Title: Phospholipid changes in mouse megakaryocytes after 7 days of thrombopoietin culture versus freshly isolated marrow megakaryocytes

Megakaryocytes were isolated from fresh C57BL/6J mouse bone marrow, or from marrow cells cultured for 7 days with thrombopoietin and DMSO vehicle to drive megakaryocyte maturation. During maturation these cells become polyploid and build a large internal membrane reservoir for platelet production. Phospholipids were measured by negative-ion shotgun lipidomics and normalized to protein.

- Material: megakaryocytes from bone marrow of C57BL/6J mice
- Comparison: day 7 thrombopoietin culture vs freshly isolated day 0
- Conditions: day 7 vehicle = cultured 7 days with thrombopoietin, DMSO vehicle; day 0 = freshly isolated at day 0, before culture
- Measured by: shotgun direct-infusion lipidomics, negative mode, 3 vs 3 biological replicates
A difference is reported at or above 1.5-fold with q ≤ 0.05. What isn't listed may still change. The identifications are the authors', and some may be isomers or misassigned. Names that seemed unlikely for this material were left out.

Of 88 compounds tested, 42 were higher and 17 lower in “day 7 vehicle” than in “day 0”.

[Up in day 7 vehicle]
PG 18:1_18:1: 41×, 3/3 agree, q=1e-07; LPG 18:1: 7.3×, 3/3 agree, q=0.0002; PA 18:1_18:1: 6.8×, 3/3 agree, q=7e-06; PE 18:1_18:1: 6.4×, 3/3 agree, q=8e-06; LPC 18:1: 5.2×, 2/2 agree, q=0.0001; CL 72:6: 5.1×, 3/3 agree, q=0.03; PC 18:0_20:3: 4.2×, 3/3 agree, q=0.0001; PC 18:1_18:1: 3.9×, 3/3 agree, q=5e-05; PC 18:0_22:6: 3.5×, 3/3 agree, q=0.0002; LPC 18:0: 3.4×, 3/3 agree, q=0.0001; LPA 18:0: 3.3×, 3/3 agree, q=0.004; PI 16:0_20:3: 3.1×, 3/3 agree, q=0.0001; PS 18:0_18:1: 3.1×, 3/3 agree, q=7e-05; PE 18:0_18:1: 3×, 3/3 agree, q=0.0001; PE 16:0_18:1: 2.9×, 3/3 agree, q=0.0001; LPG 18:0: 2.9×, 3/3 agree, q=0.0004; LPA 16:0: 2.6×, 2/2 agree, q=0.02; PE O-16:1_22:5: 2.5×, 3/3 agree, q=0.0001; LPE 18:0: 2.5×, 3/3 agree, q=0.0001; PG 16:0_18:1: 2.3×, 3/3 agree, q=0.0002; PC 16:0_18:1: 2.3×, 3/3 agree, q=0.0004; CL 72:7: 2.3×, 3/3 agree, q=0.001; PA 18:0_20:4: 2.3×, 3/3 agree, q=0.002; PE O-16:1_22:6: 2.1×, 3/3 agree, q=0.0006; PE 18:0_22:5: 2.1×, 3/3 agree, q=0.002; PE O-18:1_22:5: 2.1×, 3/3 agree, q=0.0008; PE O-16:1_20:4: 2.1×, 3/3 agree, q=0.0008; PE O-18:1_22:6: 2×, 3/3 agree, q=0.002.
PS 18:0_22:4: 2×, 3/3 agree, q=0.0007; PC 18:0_20:4: 2×, 3/3 agree, q=0.003; PC 18:1_20:4: 2×, 3/3 agree, q=0.003; LPG 16:0: 1.9×, 3/3 agree, q=0.04; LPI 18:0: 1.8×, 3/3 agree, q=0.007; PE O-16:1_22:4: 1.8×, 3/3 agree, q=0.001; PE 18:1_22:6: 1.8×, 3/3 agree, q=0.003; PS 18:0_20:4: 1.8×, 3/3 agree, q=0.002; PI 18:0_22:5: 1.7×, 3/3 agree, q=0.006; LPC 16:0: 1.7×, 3/3 agree, q=0.002; PE 18:0_22:4: 1.6×, 3/3 agree, q=0.004; PC 16:0_22:5: 1.6×, 3/3 agree, q=0.02; LPE 22:6: 1.5×, 3/3 agree, q=0.04; PE 18:0_20:4: 1.5×, 3/3 agree, q=0.02.

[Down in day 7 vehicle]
LPE 18:2: 9.9×, 3/3 agree, q=4e-06; CL 72:8: 9.4×, 3/3 agree, q=7e-05; PE O-16:1_18:2: 8.7×, 3/3 agree, q=2e-06; PE O-18:1_18:2: 8.6×, 3/3 agree, q=4e-06; PI 18:1_20:4: 6×, 2/2 agree, q=0.05; PS 18:0_18:2: 3.8×, 3/3 agree, q=5e-05; PI 18:0_18:2: 3.4×, 3/3 agree, q=5e-05; PA 16:0_18:2: 3.1×, 2/2 agree, q=0.001; PE 18:0_18:2: 2.7×, 3/3 agree, q=0.0003; PI 16:0_18:2: 2.7×, 3/3 agree, q=0.0003; PE 18:2_20:4: 2.5×, 3/3 agree, q=0.002.
PA 16:0_16:0: 2.3×, 3/3 agree, q=0.0004; PE O-18:0/20:4: 2.2×, 3/3 agree, q=0.005; PI 16:0_20:4: 1.9×, 3/3 agree, q=0.005; PE 16:0_18:2: 1.8×, 3/3 agree, q=0.008; PE 18:1_18:2: 1.7×, 3/3 agree, q=0.005; PC 16:0_16:0: 1.6×, 3/3 agree, q=0.01.

Oleate (18:1)-rich species rise most in the cultured cells, including PG 18:1_18:1 (41.2x), LPG 18:1 (7.3x), PA 18:1_18:1 (6.8x) and PE 18:1_18:1 (6.4x). Linoleate-containing species fall, such as LPE 18:2 (9.9x), PE O-16:1_18:2 (8.7x) and CL 72:8 (9.4x). The comparison mixes maturation with a week of adaptation to culture medium and cytokine, and fresh marrow isolates may include other cell types.